Lipids and lipophilic metabolites detected by reverse-phase positive-mode LC-MS in human colostrum

Colostrum was taken three days postpartum from mothers grouped by pre-pregnancy BMI as obese or normal weight and analysed by untargeted LC-MS/MS. This reverse-phase, positive-ion method picks up membrane lipids, acylcarnitines, sterols and fat-soluble vitamins. The page lists the identified compounds across all samples without amounts.

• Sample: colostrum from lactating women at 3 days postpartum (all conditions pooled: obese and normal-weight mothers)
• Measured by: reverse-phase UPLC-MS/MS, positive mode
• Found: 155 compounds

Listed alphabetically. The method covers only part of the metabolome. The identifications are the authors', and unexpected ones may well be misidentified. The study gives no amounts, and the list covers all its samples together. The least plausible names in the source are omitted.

• 7-Hydroxycholesterol
• 7-Ketocholesterol
• alpha-Tocopherol
• alpha-Tocotrienol
• beta-Cryptoxanthin
• CAR 10:0
• CAR 10:0;OH
• CAR 10:1
• CAR 12:0
• CAR 12:1
• CAR 14:0
• CAR 14:1 (tentative)
• CAR 16:0
• CAR 16:0;OH
• CAR 16:1 (tentative)
• CAR 18:0
• CAR 18:1
• CAR 18:1;OH
• CAR 18:2 (tentative)
• CAR 8:0
• Carotene diol
• Cer 18:0;O2/16:0
• Cer 18:0;O2/18:0 (tentative)
• Cer 18:0;O3/16:0
• Cer 18:1;O2/16:0
• Cer 18:1;O2/16:0;OH
• Cer 18:1;O2/18:0 (tentative)
• Cer 18:2;O2/16:0 (tentative)
• Cer 18:2;O2/18:0 (tentative)
• Cer 18:2;O2/22:0 (tentative)
• Cer 32:1;O2 (tentative)
• Cer 38:1;O2 (tentative)
• Cer 40:2;O2 (tentative)
• Cholesterol
• cis-3,4-Methyleneheptanoylcarnitine
• delta-Tocopherol
• Desmosterol
• DG 16:0_18:1 (tentative)
• DG 16:0_18:2 (tentative)
• DG 16:0_18:3 (tentative)
• DG 16:0_20:4 (tentative)
• DG 16:0_22:6 (tentative)
• DG 18:0_22:6 (tentative)
• DG 18:1_18:2
• DG 18:1_20:4 (tentative)
• DG 18:2_18:2 (tentative)
• DG 18:2_18:3 (tentative)
• DG 18:2_20:4 (tentative)
• DG 34:3 (tentative)
• gamma-Tocopherol or beta-Tocopherol
• gamma-Tocotrienol
• HexCer 18:1;O2/24:1;OH (tentative)
• HexCer 18:2;O2/22:0 (tentative)
• LacCer 18:1;O2/16:0
• LacCer 18:1;O2/18:0 (tentative)
• LacCer 18:1;O2/22:0 (tentative)
• LacCer 18:1;O2/24:1 (tentative)
• Linoleoylcholine (tentative)
• LPC 16:0
• LPC 16:1 (tentative)
• LPC 18:0
• LPC 18:1
• LPC 18:2
• LPC P-16:0 (tentative)
• LPE 16:0
• LPE 18:0
• LPE 18:1
• LPE 18:2 (tentative)
• LPE 20:4 (tentative)
• LPE P-16:0 (tentative)
• LPE P-18:0 (tentative)
• LPE P-18:1 (tentative)
• Oleoylcholine
• Palmitoylcholine
• PC 14:0_16:0
• PC 16:0_16:0
• PC 16:0_16:1 (tentative)
• PC 16:0_18:0
• PC 16:0_18:1
• PC 16:0_18:2
• PC 16:0_18:3 (tentative)
• PC 16:0_20:4
• PC 16:0_22:6
• PC 16:1_16:1 (tentative)
• PC 18:0_18:1
• PC 18:0_18:2 (tentative)
• PC 18:0_20:4
• PC 18:0_22:6
• PC 18:1_18:2 (tentative)
• PC 18:2_18:2
• PC P-16:0/16:0 (tentative)
• PC P-16:0/18:1 (tentative)
• PC P-16:0/18:2 (tentative)
• PC P-16:0/20:4 (tentative)
• PE 16:0_16:0 (tentative)
• PE 16:0_18:0 (tentative)
• PE 16:0_18:1
• PE 16:0_18:2
• PE 16:0_20:4 (tentative)
• PE 16:0_22:6 (tentative)
• PE 16:1_18:1 (tentative)
• PE 18:0_18:1
• PE 18:0_18:2 (tentative)
• PE 18:0_20:4
• PE 18:0_22:6 (tentative)
• PE 18:1_18:1
• PE 18:1_18:2 (tentative)
• PE 18:1_22:6 (tentative)
• PE 18:2_18:2 (tentative)
• PE P-16:0/18:1 (tentative)
• PE P-16:0/18:2 (tentative)
• PE P-16:0/20:4 (tentative)
• PE P-18:0/18:1
• PE P-18:0/18:2 (tentative)
• PE P-18:0/20:4 (tentative)
• Phytosphingosine
• Piperine
• PS 18:0_18:1
• PS 18:0_18:2
• PS 18:0_20:4
• Retinol
• SM 18:0;O2/14:0 (tentative)
• SM 18:0;O2/16:0 (tentative)
• SM 18:0;O2/22:0 (tentative)
• SM 18:1;O2/14:0 or SM 16:1;O2/16:0 (tentative)
• SM 18:1;O2/16:0;O (tentative)
• SM 18:1;O2/18:0
• SM 18:1;O2/18:1 or SM 18:2;O2/18:0
• SM 18:1;O2/22:0 (tentative)
• SM 18:1;O2/22:1 or SM 18:2;O2/22:0 or SM 16:1;O2/24:1 (tentative)
• SM 18:1;O2/23:0 (tentative)
• SM 18:1;O2/24:0
• SM 18:1;O2/24:1 or SM 18:2;O2/24:0 (tentative)
• SM 18:2;O2/16:0 or SM 18:1;O2/16:1 (tentative)
• SM 18:2;O2/23:1 (tentative)
• SM 18:2;O2/24:2 (tentative)
• SM 33:1;O2 (tentative)
• SM 34:1;O2
• SM 35:1;O2
• SM 36:0;O2 (tentative)
• SM 37:1;O2 (tentative)
• SM 38:0;O2 (tentative)
• SM 38:1;O2 (tentative)
• SM 38:2;O2 (tentative)
• SM 39:1;O2 (tentative)
• SM 39:2;O2 (tentative)
• SM 40:3;O2 (tentative)
• SM 41:2;O2 (tentative)
• SM 42:3;O2 (tentative)
• SM 43:1;O2 (tentative)
• Spermine
• Sphinganine
• Sphingosine
• Stearoyl ethanolamide
• Stearoylcholine (tentative)

Polar membrane lipids are well represented: sphingomyelins, phosphatidylcholines, phosphatidylethanolamines including plasmalogens, ceramides and lactosylceramides. These are typical of the membrane that surrounds milk fat globules. Fat-soluble micronutrients are detected too, including retinol, several tocopherols and tocotrienols, and beta-cryptoxanthin.